Metabolites detected in flowers of Camellia lanceoleosa

Flowers of the wild oil camellia Camellia lanceoleosa were frozen in liquid nitrogen, freeze-dried and extracted in 70% methanol. The extracts were profiled by widely targeted LC-MS/MS, which quantifies a predefined panel of plant metabolites by peak area.

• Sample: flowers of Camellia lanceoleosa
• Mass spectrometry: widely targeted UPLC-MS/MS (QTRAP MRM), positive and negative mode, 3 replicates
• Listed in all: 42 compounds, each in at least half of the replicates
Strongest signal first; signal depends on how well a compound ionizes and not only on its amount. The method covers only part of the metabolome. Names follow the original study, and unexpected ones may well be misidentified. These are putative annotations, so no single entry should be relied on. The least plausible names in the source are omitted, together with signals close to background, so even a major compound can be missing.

| rank | name |
| --- | --- |
| 1 | Avicularin |
| 2 | Astragalin |
| 3 | Quercitrin |
| 4 | Myricetin 3-glucoside |
| 5 | Myricetin 3-galactoside |
| 6 | Guaijaverin |
| 7 | Gallocatechin |
| 8 | alpha-Linolenic acid (tentative) |
| 9 | LPC 18:2 |
| 10 | Isorhamnetin 3-O-glucoside |
| 11 | Myristic acid |
| 12 | LPC 16:0 |
| 13 | LPC 18:3 |
| 14 | LPE 18:2 |
| 15 | Spermine |
| 16 | LPC 18:1 |
| 17 | Taxifolin |
| 18 | LPE 16:0 |
| 19 | Quercetin |
| 20 | Linoleic acid |
| 21 | LPE 18:3 |
| 22 | LPE 18:1 |
| 23 | 2-Aminoadipic acid |
| 24 | Spermidine |
| 25 | p-Coumaroylputrescine |
| 26 | MG 18:3 |
| 27 | MG 16:0 |
| 28 | Afzelechin |
| 29 | Epiafzelechin |
| 30 | Lauric acid |
| 31 | MG 18:2 |
| 32 | LPC 18:0 |
| 33 | LPC 14:0 |
| 34 | LPE 18:0 |
| 35 | 12,13-DiHOME |
| 36 | 9-HODE |
| 37 | MG 18:1 |
| 38 | 9,10,13-TriHOME |
| 39 | 13-HODE |
| 40 | Cadaverine |
| 41 | Palmitic acid |
| 42 | Isorhamnetin |

Flavonoid glycosides dominate: avicularin leads, followed by astragalin, quercitrin, two myricetin 3-glycosides and guaijaverin, with gallocatechin also prominent and taxifolin detected. These are all products of the flavonoid branch of phenylpropanoid metabolism.